Title: Polar metabolites in mature milk of Toggenburg goats (Capra hircus)

Toggenburg is a Swiss dairy goat breed. These animals were kept on a farm in Liaoning and milked at least two weeks after kidding. Milk extracts enriched in water-soluble metabolites were separated by hydrophilic interaction chromatography and detected by positive-mode electrospray mass spectrometry.

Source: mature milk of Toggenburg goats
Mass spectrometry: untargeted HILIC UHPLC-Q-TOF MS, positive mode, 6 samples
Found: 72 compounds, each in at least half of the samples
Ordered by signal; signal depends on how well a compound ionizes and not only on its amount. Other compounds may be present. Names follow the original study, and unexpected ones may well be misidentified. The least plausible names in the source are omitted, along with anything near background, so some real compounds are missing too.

rank	name
1	Carnitine
2	Betaine
3	Glycerophosphocholine
4	CAR 2:0
5	Creatine
6	Creatinine
7	CAR 3:0
8	Isobutyrylcarnitine
9	Lactose
10	Pantothenic acid
11	PC 16:0_18:2
12	Nicotinamide
13	AMP
14	Adenosine
15	N-Methylhistidine
16	Glutamic acid
17	GMP
18	Glutamine
19	CAR 4:0
20	Arginine
21	Hippuric acid
22	PC 18:1_18:1
23	Riboflavin
24	SM 34:1;O2
25	UDP-N-acetylglucosamine
26	PC 14:0_16:0
27	GDP
28	Citrulline
29	1-Methyladenosine
30	LPC 16:0
31	Histidine
32	PE 16:0_18:2
33	3-Hydroxyisovalerylcarnitine
34	CAR 6:0
35	N6,N6,N6-Trimethyllysine
36	3-Hydroxybutyrylcarnitine
37	Glycerophosphoethanolamine
38	Thiamine
39	PC 18:0_18:1
40	GDP-mannose
41	NAD+
42	5'-Methylthioadenosine
43	Phenylalanine
44	Urocanic acid
45	LPC 18:0
46	SM 18:1;O2/18:1
47	ADMA
48	Asparagine
49	Tyrosine
50	Nicotinic acid
51	CAR 8:0
52	CDP-choline
53	LPC 14:0
54	Thiamine monophosphate
55	DG 18:1_18:2
56	Guanine
57	SM 18:1;O2/18:0
58	Methionine
59	CAR 14:0
60	DG 18:0_18:2
61	DG 16:0_18:1
62	Pyridoxal
63	Glycerol 3-phosphate
64	Pro-Pro
65	PS 18:0_18:1
66	Tryptophan
67	Glucose 1-phosphate
68	myo-Inositol
69	Cer 18:1;O2/16:0
70	Pro-Hyp
71	CAR 12:0
72	SM 18:1;O2/22:0

Much of the signal comes from carnitine and its short-chain esters, betaine and glycerophosphocholine, whose permanent positive charge makes them especially prominent in this mode, and from creatine. Riboflavin, NAD+ and nucleotide sugars including UDP-N-acetylglucosamine were also detected.